**Hydroxypalmitic acid**

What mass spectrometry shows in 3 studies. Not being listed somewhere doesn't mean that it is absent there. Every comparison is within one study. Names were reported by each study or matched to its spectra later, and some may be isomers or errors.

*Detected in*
root (Arabidopsis thaliana) — 1 study
seed (Arabidopsis thaliana) — 1 study
cecal content (Sus scrofa) — 1 study